## Human plasma metabolites at 34 versus 10 hours of fasting

Healthy young adult volunteers stopped eating and took only calorie-free drinks. Blood was drawn from the same people in the morning at 10 and at 34 hours without food. Plasma was separated, quenched in cold methanol and analysed by hydrophilic-interaction LC-MS in negative ion mode. Prolonged fasting shifts the body from glucose toward fat, ketone bodies and amino acids as fuel.

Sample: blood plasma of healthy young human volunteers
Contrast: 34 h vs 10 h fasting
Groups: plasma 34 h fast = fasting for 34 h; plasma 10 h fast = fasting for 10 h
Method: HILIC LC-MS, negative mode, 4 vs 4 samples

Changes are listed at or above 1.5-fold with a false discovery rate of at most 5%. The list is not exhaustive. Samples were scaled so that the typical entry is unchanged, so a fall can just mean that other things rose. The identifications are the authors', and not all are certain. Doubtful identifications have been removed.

Of 82 compounds compared, 4 were higher and none lower in “plasma 34 h fast” than in “plasma 10 h fast”.

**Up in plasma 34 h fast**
6-Phosphogluconic acid: 12x, 4/4 agree; 2-Oxobutanoic acid: 4.5x, 4/4 agree; 3-Methyl-2-oxobutanoic acid: 1.8x, 4/4 agree; Ketoleucine: 1.8x, 4/4 agree.

The rising compounds include the keto acids of leucine/isoleucine and valine, the first products of branched-chain amino acid breakdown. They also include 2-oxobutanoate, which arises from threonine and methionine catabolism, and 6-phosphogluconate of the oxidative pentose phosphate pathway.